# Glycocholenic acid sulfate

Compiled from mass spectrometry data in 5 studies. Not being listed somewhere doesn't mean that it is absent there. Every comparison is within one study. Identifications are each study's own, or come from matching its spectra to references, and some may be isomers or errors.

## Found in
* blood plasma (Homo sapiens): 4 studies
* urine (Homo sapiens): 1 study

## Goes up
* transplant recipients at acute GvHD onset vs healthy sibling donors, in EDTA blood plasma of adults: 2.7x (n=12)